== Cyclo(Gly-Pro) ==

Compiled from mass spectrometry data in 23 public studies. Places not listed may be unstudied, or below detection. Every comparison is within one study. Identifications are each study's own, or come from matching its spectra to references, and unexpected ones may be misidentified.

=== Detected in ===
- feces (Homo sapiens)	3 studies
- root (Fragaria x ananassa)	1 study
- cecal contents (Gallus gallus)	1 study
- jejunal contents (Gallus gallus)	1 study
- cultured cells (Hannaella zeae)	1 study
- urine (Homo sapiens)	1 study
- colostrum (Homo sapiens)	1 study
- mycelium (Kitasatospora aureofaciens)	1 study
- feces (Mus musculus)	1 study
- cecal content (Mus musculus)	1 study
- cecal contents (Rattus norvegicus)	1 study

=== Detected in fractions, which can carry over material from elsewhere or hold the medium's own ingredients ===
- cultured cells, culture medium (Akkermansia muciniphila)	1 study
- root apoplastic fluid, culture medium (Brassica rapa with Pseudomonas sp.)	1 study
- flower, culture medium (Dendrobium officinale)	1 study
- cultured cells, culture medium (Enterococcus faecalis)	1 study
- culture medium (Escherichia coli)	1 study
- cultured cells, culture medium (Klebsiella aerogenes)	1 study
- cultured cells, culture medium (Lacticaseibacillus rhamnosus)	1 study
- cultured cells, culture medium (Limosilactobacillus fermentum)	1 study
- cultured cells, culture medium (Morganella morganii)	1 study
- cultured cells, culture medium (Myxococcus xanthus)	1 study
- cultured cells, culture medium (Proteus mirabilis)	1 study
- cultured cells, culture medium (Providencia stuartii)	1 study
- cultured cells, culture medium (Staphylococcus aureus)	1 study
- cultured cells, culture medium (microbial community)	1 study
- synthetic bacterial community culture, culture medium (microbial community)	1 study

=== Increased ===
- ultra-processed diet vs unprocessed diet (2 weeks each, crossover), in urine (spot and 24-h) of adults in an inpatient feeding trial: 2.1x (n=20)

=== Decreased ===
- LPS+OVA airway inflammation vs PBS control, females, in caecal contents of juvenile BALB/c mice: 2.1x (n=5)